## MLCL 50:3

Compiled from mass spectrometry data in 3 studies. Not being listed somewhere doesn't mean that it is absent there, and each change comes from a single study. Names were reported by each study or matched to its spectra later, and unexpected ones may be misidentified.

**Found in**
• skin fibroblasts (Homo sapiens): 1 study
• gastrocnemius muscle (Mus musculus): 1 study
• brown adipose tissue (Mus musculus): 1 study

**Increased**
• Barth syndrome (tafazzin-deficient) vs control fibroblasts — human skin fibroblasts — 3.1-fold (n=3)